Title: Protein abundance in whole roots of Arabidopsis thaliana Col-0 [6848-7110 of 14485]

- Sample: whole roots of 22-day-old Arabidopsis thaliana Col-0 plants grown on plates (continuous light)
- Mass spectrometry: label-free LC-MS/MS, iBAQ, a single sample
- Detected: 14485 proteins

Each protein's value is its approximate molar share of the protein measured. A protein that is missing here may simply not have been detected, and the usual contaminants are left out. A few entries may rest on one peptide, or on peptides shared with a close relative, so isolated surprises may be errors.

gene	name	amount (ppm)
BET11	Bet1-like SNARE 1-1	6.6
At2g29590	Acyl-coenzyme A thioesterase 13	6.6
NAS4	Probable nicotianamine synthase 4	6.6
At5g38960	Putative germin-like protein subfamily 1 member 12	6.6
FIE	Polycomb group protein FERTILIZATION-INDEPENDENT ENDOSPERM	6.6
NRPE5A	DNA-directed RNA polymerase V subunit 5A	6.6
At5g06330	(thale cress) hypothetical protein	6.6
INDH	Iron-sulfur protein required for NADH dehydrogenase, mitochondrial	6.6
G6PD1	Glucose-6-phosphate 1-dehydrogenase 1, chloroplastic	6.6
EFL2	Protein ELF4-LIKE 2	6.6
At1g33050	Uncharacterized protein	6.6
At4g08300	WAT1-related protein At4g08300	6.6
At1g08580	(thale cress) hypothetical protein	6.6
CHR24	Protein CHROMATIN REMODELING 24	6.6
At2g44870	Expressed protein	6.5
At5g37710	Alpha/beta-Hydrolases superfamily protein	6.5
AT5G10200		6.5
At2g31800	Protein kinase domain-containing protein	6.5
NHX1	Sodium/hydrogen exchanger 1	6.5
ARP6	Actin-related protein 6	6.5
MED27	Mediator of RNA polymerase II transcription subunit 27	6.5
CSTF64	Cleavage stimulating factor 64	6.5
GET3D	ATPase GET3D, chloroplastic	6.5
PGL2	Probable 6-phosphogluconolactonase 2	6.5
PRORP3	Proteinaceous RNase P 3	6.5
At2g03690	Ubiquinone biosynthesis protein COQ4 homolog, mitochondrial	6.5
HDA2	Histone deacetylase 2	6.5
AT1G24560		6.5
MAP2A	Methionine aminopeptidase 2A	6.5
JMJ21	Lysine-specific demethylase JMJ21	6.5
At1g31130	Polyadenylate-binding protein 1-B-binding protein	6.5
NEK7	Serine/threonine-protein kinase Nek7	6.5
At4g33180	Alpha/beta-Hydrolases superfamily protein	6.5
CML35	Probable calcium-binding protein CML35	6.5
SPI	Protein SPIRRIG	6.5
INVA	Alkaline/neutral invertase A, mitochondrial	6.5
URGT1	UDP-rhamnose/UDP-galactose transporter 1	6.5
GATA28	GATA transcription factor 28	6.5
CYP71B31	Cytochrome P450 71B31	6.5
SUA	SUPPRESSOR OF ABI3-5	6.5
RPA1A	Replication protein A 70 kDa DNA-binding subunit A	6.5
BPM4	BTB/POZ and MATH domain-containing protein 4	6.5
At5g51840	RAB6-interacting golgin	6.5
IRX9H	Probable beta-1,4-xylosyltransferase IRX9H	6.5
At2g25940	Vacuolar-processing enzyme alpha-isozyme	6.4
DEGP10	Protease Do-like 10, mitochondrial	6.4
At2g04940	Phospholipid scramblase	6.4
PAB3	Polyadenylate-binding protein 3	6.4
NPY5	Phototropic-responsive NPH3 family protein NPY5	6.4
TPS22	Terpenoid synthase 22	6.4
PGRL1A	PGR5-like protein 1A, chloroplastic	6.4
ATARLB1		6.4
TGD4	Protein TRIGALACTOSYLDIACYLGLYCEROL 4, chloroplastic	6.4
ADF6	Actin-depolymerizing factor 6	6.4
At1g11390	Protein kinase superfamily protein	6.4
At1g55360	Uncharacterized protein At1g55360	6.4
AT5G35690		6.4
AT5G46720		6.4
EMB2756		6.4
VPS34	Phosphatidylinositol 3-kinase VPS34	6.4
KIN7K	Kinesin-like protein KIN-7K, chloroplastic	6.4
WRKY57	Probable WRKY transcription factor 57	6.4
UBC16	Probable ubiquitin-conjugating enzyme E2 16	6.4
At1g16905	(thale cress) hypothetical protein	6.4
At3g15800	glucan endo-1,3-beta-D-glucosidase	6.4
SBT2.3	Subtilisin-like protease SBT2.3	6.4
At5g63170	GDSL esterase/lipase At5g63170	6.4
CESA10	Probable cellulose synthase A catalytic subunit 10 [UDP-forming]	6.4
OSCA1.8	Hyperosmolality-gated Ca2+ permeable channel 1.8	6.4
ABCC3	ABC transporter C family member 3	6.4
At5g05360	At5g05360	6.4
At2g35330	Uncharacterized protein At2g35330	6.4
At1g12830	F13K23.8 protein	6.4
FXG1	Alpha-L-fucosidase 3	6.4
CIPK3	CBL-interacting serine/threonine-protein kinase 3	6.4
FUT12	Putative fucosyltransferase-like protein	6.4
At2g12550	Uncharacterized protein At2g12550	6.3
At2g05250	Uncharacterized protein At2g05250	6.3
At5g66810	CTLH domain-containing protein	6.3
ARR9	Two-component response regulator ARR9	6.3
At4g18460	D-aminoacyl-tRNA deacylase	6.3
PP2C42	Probable protein phosphatase 2C 42	6.3
PHO1-H5	Phosphate transporter PHO1 homolog 5	6.3
PCO5	Plant cysteine oxidase 5	6.3
TT9	Protein TRANSPARENT TESTA 9	6.3
HVA22K	HVA22-like protein k	6.3
DI19-1	Protein DEHYDRATION-INDUCED 19	6.3
FH	Frataxin, mitochondrial	6.3
At5g05960	AT5G05960 protein	6.3
At1g67590	Remorin C-terminal domain-containing protein	6.3
CHX17	Cation/H(+) antiporter 17	6.3
PRA1A1	PRA1 family protein A1	6.3
ENY	Zinc finger protein ENHYDROUS	6.3
At1g19240	T29M8.11	6.3
At5g51220	Uncharacterized protein At5g51220	6.3
At5g59480	Putative ripening-related protein-like	6.3
KIN7C	Kinesin-like protein KIN-7C, mitochondrial	6.3
At1g74530	At1g74530	6.3
CPI1	Cycloeucalenol cycloisomerase	6.3
rpl23-A	Large ribosomal subunit protein uL23cz/uL23cy	6.3
PEX6	Peroxisomal ATPase PEX6	6.3
MIEL1	E3 ubiquitin-protein ligase MIEL1	6.3
At1g09370	Plant invertase/pectin methylesterase inhibitor superfamily protein	6.3
LYK4	LysM domain receptor-like kinase 4	6.3
At5g23510	Uncharacterized protein	6.3
At1g04900	Protein arginine methyltransferase NDUFAF7	6.3
At2g38180	GDSL esterase/lipase At2g38180	6.3
At3g08840	D-alanine-D-alanine ligase family	6.3
SS2	Starch synthase 2, chloroplastic/amyloplastic	6.3
RH22	DEAD-box ATP-dependent RNA helicase 22	6.3
FIPS5	FIP1[V]-like protein	6.3
At1g22060	Sporulation-specific protein	6.3
At5g40830	S-adenosyl-L-methionine-dependent methyltransferases superfamily protein	6.2
ALKBH1A	DNA N(6)-methyladenine demethylase ALKBH1A	6.2
At1g11330	G-type lectin S-receptor-like serine/threonine-protein kinase At1g11330	6.2
At1g75420	UDP-Glycosyltransferase superfamily protein	6.2
At4g22320	Golgin family A protein	6.2
CAPH	Condensin complex subunit 2	6.2
At2g39725	(thale cress) hypothetical protein	6.2
SCPL31	Serine carboxypeptidase-like 31	6.2
KNAT4	Homeobox protein knotted-1-like 4	6.2
CYCH1-1	Cyclin-H1-1	6.2
At1g75560	CCHC-type domain-containing protein	6.2
CCR4-4	Carbon catabolite repressor protein 4 homolog 4	6.2
EDR1	Serine/threonine-protein kinase EDR1	6.2
MFDR	NADPH:adrenodoxin oxidoreductase, mitochondrial	6.2
At1g73920	Partial AB-hydrolase lipase domain-containing protein	6.2
HSCB	Iron-sulfur cluster co-chaperone protein HscB homolog	6.2
At1g08050	T6D22.13	6.2
At2g44510	Protein BCCIP homolog	6.2
At2g40430	Ribosome biogenesis protein NOP53	6.2
EDR2	Protein ENHANCED DISEASE RESISTANCE 2	6.2
VIPP1	Membrane-associated protein VIPP1, chloroplastic	6.2
POLD2	DNA polymerase delta small subunit	6.2
At3g51950	Zinc finger CCCH domain-containing protein 46	6.2
GIF1	GRF1-interacting factor 1	6.2
At2g40815	Calcium-dependent lipid-binding (CaLB domain) family protein	6.2
SFH3	Phosphatidylinositol/phosphatidylcholine transfer protein SFH3	6.2
At1g01080	RNA-binding (RRM/RBD/RNP motifs) family protein	6.2
PP2A3	Serine/threonine-protein phosphatase PP2A-3 catalytic subunit	6.2
PIRL5	Plant intracellular Ras-group-related LRR protein 5	6.2
At2g02730	(thale cress) hypothetical protein	6.2
RABA3	Ras-related protein RABA3	6.2
ATG8G	Autophagy-related protein 8g	6.2
DTX33	Protein DETOXIFICATION 33	6.2
At4g27595	WEB family protein At4g27595, chloroplastic	6.2
At2g37460	WAT1-related protein At2g37460	6.2
At5g09300	2-oxoisovalerate dehydrogenase subunit alpha 2, mitochondrial	6.1
At4g01590	DNA-directed RNA polymerase III subunit	6.1
At1g71180	Probable 3-hydroxyisobutyrate dehydrogenase-like 3, mitochondrial	6.1
PXC1	Leucine-rich repeat receptor-like protein kinase PXC1	6.1
At3g05155	Sugar transporter ERD6-like 9	6.1
At3g03590	DM2 domain-containing protein	6.1
ALS3	Protein ALUMINUM SENSITIVE 3	6.1
VPS28-1	Vacuolar protein sorting-associated protein 28 homolog 1	6.1
CYP705A33		6.1
PMEI6	Pectinesterase inhibitor 6	6.1
IQD30	Protein IQ-DOMAIN 30	6.1
XPD	General transcription and DNA repair factor IIH helicase subunit XPD	6.1
AT1G07030		6.1
At1g62080	UPF0540 protein At1g62080	6.1
AT3G15480		6.1
VSR3	Vacuolar-sorting receptor 3	6.1
LOX5	Linoleate 9S-lipoxygenase 5	6.1
At3g56210	ARM repeat superfamily protein	6.1
RPL10B	Large ribosomal subunit protein uL16y	6.1
At5g26760	Putative RNA polymerase II subunit B1 CTD phosphatase RPAP2 homolog	6.1
TAF6B	Transcription initiation factor TFIID subunit 6b	6.1
PAO	Pheophorbide a oxygenase, chloroplastic	6.1
AHP1	Histidine-containing phosphotransfer protein 1	6.1
CYP71B21	Cytochrome P450 71B21	6.1
NUDT9	Nudix hydrolase 9	6.1
At5g10820	Probable folate-biopterin transporter 6	6.1
At5g08440	Transmembrane protein	6.1
CML9	Calmodulin-like protein 9	6.1
PDC4	Pyruvate decarboxylase 4	6.1
At4g17370	Oxidoreductase family protein	6.1
At1g06500	AT1G06500 protein	6.1
At3g54130	Ataxin-3 homolog	6.1
At4g40050	Signal transducer, putative (DUF3550/UPF0682)	6.1
ARID6	AT-rich interactive domain-containing protein 6	6.1
KIN14N	Kinesin-like protein KIN-14N	6.1
CRY2	Cryptochrome-2	6.1
PSD	Exportin-T	6.1
At4g27745	Protein yippee-like At4g27745	6.1
At5g08500	Transmembrane CLPTM1 family protein	6.1
KPHMT1	3-methyl-2-oxobutanoate hydroxymethyltransferase 1, mitochondrial	6.1
PNSL3	Photosynthetic NDH subunit of lumenal location 3, chloroplastic	6.1
At4g10970	Ribosome maturation factor	6.1
At5g63670	Transcription elongation factor SPT4 homolog 2	6.1
UBP2	Ubiquitin carboxyl-terminal hydrolase 2	6.1
ARPC1A	Actin-related protein 2/3 complex subunit 1A	6.1
At2g27500	Glucan endo-1,3-beta-glucosidase 14	6.1
At4g37020	Uncharacterized protein	6
RABA2B	Ras-related protein RABA2b	6
CPK31	Calcium-dependent protein kinase 31	6
At1g15060	Alpha/beta hydrolase family protein	6
ATTI6	Defensin-like protein 197	6
ALF4	Aberrant root formation protein 4	6
At5g58950	At5g58950	6
PDLP3	Plasmodesmata-located protein 3	6
NET4B	Protein NETWORKED 4B	6
At3g47490	HNH endonuclease	6
At3g60480	StAR lipid transfer-like protein	6
PER70	Peroxidase 70	6
ADS2	Delta-9 acyl-lipid desaturase 2	6
At1g77060	Carboxyvinyl-carboxyphosphonate phosphorylmutase, chloroplastic	6
TOPP7	Serine/threonine-protein phosphatase PP1 isozyme 7	6
At5g53090	NAD(P)-binding Rossmann-fold superfamily protein	6
SPY	Probable UDP-N-acetylglucosamine--peptide N-acetylglucosaminyltransferase SPINDLY	6
At3g03305	Putative metallophosphoesterase At3g03305	6
At1g66900	(thale cress) hypothetical protein	6
BAG2	BAG family molecular chaperone regulator 2	6
At5g50760	SAUR-like auxin-responsive protein family	6
At2g16900	Expressed protein	6
At1g78120	TPR12	6
POT5	Potassium transporter 5	6
At3g61100	NYN domain-containing protein	6
At5g52180	Dbj|BAA83359.1	6
At2g42320	Uncharacterized protein At2g42320	6
At1g76760	Thioredoxin Y1, chloroplastic	6
At1g56440	TPR5	6
HEN1	Small RNA 2'-O-methyltransferase	6
MGD1	Monogalactosyldiacylglycerol synthase 1, chloroplastic	6
CRK4	CDPK-related kinase 4	6
PRXIID	Peroxiredoxin-2D	6
SDH3-1		6
BTAF1	TATA-binding protein-associated factor BTAF1	6
USPL1	BURP domain protein USPL1	6
PIS1	CDP-diacylglycerol--inositol 3-phosphatidyltransferase 1	6
At2g35800	EF-hand domain-containing protein	6
FAR4	Probable fatty acyl-CoA reductase 4	6
At5g16950	Uncharacterized protein	5.9
At5g32450	RRM domain-containing protein	5.9
At5g43450	1-aminocyclopropane-1-carboxylate oxidase homolog 10	5.9
ycf2-A	Protein Ycf2	5.9
CYP71B9	Cytochrome P450 71B9	5.9
TIM14-2	Mitochondrial import inner membrane translocase subunit TIM14-2	5.9
PYRR	Riboflavin biosynthesis protein PYRR, chloroplastic	5.9
CBSDUF3	DUF21 domain-containing protein At2g14520	5.9
ASK10	Shaggy-related protein kinase kappa	5.9
HXK3	Hexokinase-3	5.9
4CLL4	OPC-6:CoA ligase	5.9
OCT5	Organic cation/carnitine transporter 5	5.9
TPS30	Terpenoid synthase 30	5.9
At4g17270	Putative MO25-like protein At4g17270	5.9
At3g50400	GDSL esterase/lipase At3g50400	5.9
At1g05960	ARM repeat superfamily protein	5.9
At3g11320	Probable sugar phosphate/phosphate translocator At3g11320	5.9
DSP1	Inositol diphosphatase DSP1	5.9
TENA_E	Bifunctional TENA-E protein	5.9
At1g06690	Uncharacterized oxidoreductase At1g06690, chloroplastic	5.9
RABA5D	Ras-related protein RABA5d	5.9
ABCG29	ABC transporter G family member 29	5.9
At2g40020	Nucleolar histone methyltransferase-related protein	5.9
GRXC3	Glutaredoxin-C3	5.9
At1g05660	Polygalacturonase	5.9
AIG2A	Protein AIG2 A	5.9
MCTP9	Multiple C2 domain and transmembrane region protein 9	5.9
4CLL2	4-coumarate--CoA ligase-like 2	5.9
COBL9	COBRA-like protein 9	5.9
At1g02180	Ferredoxin-like protein	5.9
At5g39800	(thale cress) hypothetical protein	5.9